**Small molecules detected in stems of Piper sarmentosum by negative-mode LC-MS**

Piper sarmentosum is a medicinal and edible pepper relative and a source of the amide alkaloid piperlongumine. Stems from plants grown for four years in Guangdong were freeze-dried, ground and extracted in cold 70% methanol. Extracts were analysed by reverse-phase liquid chromatography with negative-ion tandem mass spectrometry.

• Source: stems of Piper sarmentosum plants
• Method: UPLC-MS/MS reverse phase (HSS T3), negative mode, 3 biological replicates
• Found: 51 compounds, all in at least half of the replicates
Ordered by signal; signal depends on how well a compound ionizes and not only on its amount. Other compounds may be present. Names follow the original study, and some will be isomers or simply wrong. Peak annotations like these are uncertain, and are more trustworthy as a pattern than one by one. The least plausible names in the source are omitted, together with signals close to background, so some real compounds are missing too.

• Citric acid
• LPE 18:2
• Gluconic acid
• Tryptophan
• FA 18:2
• Palmitic acid
• 13-HODE
• Pyruvic acid
• Malic acid
• UDP-glucose
• Trp-Lys
• LPE 18:3
• Sinapic acid
• Rhamnose
• Phenylalanine
• Raffinose
• 9,12,13-TriHOME
• Trp-Ala
• (E)-1-Cinnamoylpyrrolidine
• FA 16:1
• 3,4-Dihydroxybenzaldehyde
• LPC 18:3
• MGDG 18:3_18:3
• Succinic acid
• Tyr-Asp
• LPE 18:0
• UDP-galactose
• 13-OxoODE
• Glutamic acid
• LPE 16:0
• Thr-Met
• 16-Hydroxyhexadecanoic acid
• Syringic acid
• LPC 16:0
• Asp-Tyr
• Sedoheptulose
• Deoxycytidine
• 3-Dehydroquinic acid
• AMP
• Quercetin
• Tyr-Gly
• Inosine
• Val-Met
• Uridine
• Tyr-Phe
• FAD
• Glutathione
• Trp-Tyr
• N-trans-Feruloyloctopamine
• Asn-Trp
• PC 18:2_18:2

Citric acid, LPE 18:2 and gluconic acid lead the list. Sinapic acid, a lignin-related phenylpropanoid, ranks fairly high. (E)-1-Cinnamoylpyrrolidine, an amide of the kind that Piper species produce, is also detected.